Escherichia coli bloodstream isolate MS14386: polar metabolites after human serum versus RPMI 1640 exposure

Escherichia coli MS14386, isolated from the blood of a sepsis patient, was precultured overnight in LB broth. It was then shifted for 2 h at 37 °C into either pooled human serum or RPMI 1640 defined medium. Washed cell pellets were extracted with cold methanol–water and profiled by negative-mode HILIC LC–MS. The design tests how a serum environment alters bacterial metabolism.

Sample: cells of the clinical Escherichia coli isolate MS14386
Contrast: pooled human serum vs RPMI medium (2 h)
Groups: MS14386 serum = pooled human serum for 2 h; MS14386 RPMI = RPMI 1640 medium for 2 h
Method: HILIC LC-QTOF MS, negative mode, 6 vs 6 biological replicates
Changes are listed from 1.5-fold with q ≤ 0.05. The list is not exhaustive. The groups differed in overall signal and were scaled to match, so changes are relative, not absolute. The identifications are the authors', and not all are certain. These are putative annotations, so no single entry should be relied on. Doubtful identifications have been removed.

Of 85 compounds tested, 3 were higher and 14 lower in “MS14386 serum” than in “MS14386 RPMI”.

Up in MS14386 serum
{"metabolite": "2-Methylcitric acid", "factor": "6-fold", "same_direction_in": "5/6"}
{"metabolite": "NADPH", "factor": "2.2-fold", "same_direction_in": "6/6"}
{"metabolite": "Vaccenic acid", "factor": "1.6-fold", "same_direction_in": "6/6"}

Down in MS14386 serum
{"compound": "Trehalose", "factor": "14-fold", "same_direction_in": "6/6"}
{"compound": "Orotic acid", "factor": "5-fold", "same_direction_in": "6/6"}
{"compound": "Glucose", "factor": "4.6-fold", "same_direction_in": "6/6"}
{"compound": "Glucose 1-phosphate", "factor": "3.7-fold", "same_direction_in": "6/6"}
{"compound": "Alanine", "factor": "3-fold", "same_direction_in": "6/6"}
{"compound": "Glucose 6-phosphate", "factor": "2.9-fold", "same_direction_in": "6/6"}
{"compound": "Threonine", "factor": "2.8-fold", "same_direction_in": "6/6"}
{"compound": "Nicotinic acid", "factor": "2.7-fold", "same_direction_in": "6/6"}
{"compound": "Isocitric acid", "factor": "2.6-fold", "same_direction_in": "6/6"}
{"compound": "Succinic acid", "factor": "2.3-fold", "same_direction_in": "6/6"}
{"compound": "Phosphoenolpyruvic acid", "factor": "2.2-fold", "same_direction_in": "6/6"}
{"compound": "Glyceric acid", "factor": "1.9-fold", "same_direction_in": "6/6"}
{"compound": "2-Isopropylmalic acid", "factor": "1.8-fold", "same_direction_in": "6/6"}
{"compound": "3-Phosphoglyceric acid", "factor": "1.8-fold", "same_direction_in": "6/6"}

Most changes are decreases in serum-exposed cells, and they centre on sugar metabolism. Trehalose, glucose, glucose 1-phosphate and glucose 6-phosphate fall, as do the glycolytic intermediates phosphoenolpyruvic and 3-phosphoglyceric acid. This is in line with the lower glucose content of serum compared with RPMI 1640, while 2-methylcitric acid, a product of propionate metabolism, rises.